**Sterol composition of the posterior cerebral cortex in 6-week-old female C57BL/6J mice**

In young adult female C57BL/6J mice, the posterior part of the cerebral cortex was dissected by hand using a standard brain atlas. Sterols were extracted and saponified to free esterified forms. They were then derivatized with picolinic acid and analysed by liquid chromatography with ion mobility mass spectrometry. Identification relied on matching mass, retention time, collision cross-section and fragment spectra to a sterol library.

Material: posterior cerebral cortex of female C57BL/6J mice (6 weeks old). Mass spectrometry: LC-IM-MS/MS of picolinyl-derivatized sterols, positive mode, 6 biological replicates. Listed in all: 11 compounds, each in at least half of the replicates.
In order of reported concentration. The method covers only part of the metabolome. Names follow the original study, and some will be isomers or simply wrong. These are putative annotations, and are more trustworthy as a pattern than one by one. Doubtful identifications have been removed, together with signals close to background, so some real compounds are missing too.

Cholesterol; Desmosterol; Zymosterol; 7-Dehydrocholesterol; Cholestanol; 5,6alpha-Epoxycholesterol; 4beta-Hydroxycholesterol; 7alpha-Hydroxycholesterol; 7-Ketocholesterol; 24,25-Dihydrolanosterol; Lanosterol.

Cholesterol overwhelmingly leads the list. The next entries are the biosynthetic intermediates desmosterol, zymosterol and 7-dehydrocholesterol, together with the saturated derivative cholestanol. Lanosterol and 24,25-dihydrolanosterol, the earliest sterols of the pathway, sit near the bottom. Oxidised cholesterols such as 5,6alpha-epoxycholesterol and 7-ketocholesterol can arise partly from autoxidation during sample handling.